Liver metabolites of male C57BL/6J mice on a 30% inulin diet versus a regular diet

Young male C57BL/6J mice ate ad libitum for two weeks, either the standard AIN-93G diet or a diet in which 30% of the macronutrients were replaced by inulin. Inulin is a fermentable fructan fiber that reshapes gut bacterial metabolism. Liver extracts were compared by untargeted reverse-phase LC-MS in negative mode.

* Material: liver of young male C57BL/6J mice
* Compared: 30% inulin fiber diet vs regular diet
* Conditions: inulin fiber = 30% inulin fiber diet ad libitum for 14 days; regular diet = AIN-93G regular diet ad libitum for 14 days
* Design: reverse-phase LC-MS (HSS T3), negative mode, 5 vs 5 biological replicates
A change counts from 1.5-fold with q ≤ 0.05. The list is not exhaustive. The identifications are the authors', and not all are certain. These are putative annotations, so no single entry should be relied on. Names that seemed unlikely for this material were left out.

Of 226 compounds compared, 8 were higher and 12 lower in “inulin fiber” than in “regular diet”.

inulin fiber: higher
LPI 18:2: 2.9x, 5/5 agree, q=0.009; N6-Acetyllysine: 2.4x, 5/5 agree, q=0.003; N-Acetyltaurine: 2.1x, 5/5 agree, q=0.009; 4-Guanidinobutanoic acid: 2.1x, 5/5 agree, q=0.004; Taurocholic acid: 1.9x, 5/5 agree, q=0.03; N-Acetyltryptophan: 1.8x, 5/5 agree, q=0.003; p-Cresol sulfate: 1.8x, 5/5 agree, q=0.009; CAR 18:0: 1.7x, 5/5 agree, q=0.03.

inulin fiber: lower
Cer 18:1;O2/22:1: 5.1x, 4/4 agree, q=0.02; Cer 18:1;O2/24:1: 3.8x, 5/5 agree, q=0.02; Indoxyl sulfate: 3.4x, 5/5 agree, q=0.003; PE 16:0_18:1: 3.4x, 5/5 agree, q=0.003; Phe-Phe: 2.9x, 5/5 agree, q=0.03; Ile-Ile: 2.7x, 5/5 agree, q=0.009; LPI 16:0: 2x, 5/5 agree, q=0.004; LPE 16:1: 2x, 5/5 agree, q=0.02; Cer 18:1;O2/16:0: 1.8x, 5/5 agree, q=0.004; LPG 18:1: 1.6x, 5/5 agree, q=0.04; PC 18:0_18:1: 1.5x, 5/5 agree, q=0.02; PE 16:0_18:2: 1.5x, 5/5 agree, q=0.009.

Long-chain ceramides, especially the 22:1 and 24:1 species, are lower on inulin. Two compounds that the liver makes from bacterial products move in opposite directions: indoxyl sulfate, derived from tryptophan, falls 3.4-fold, while p-cresol sulfate, derived from tyrosine, rises 1.8-fold.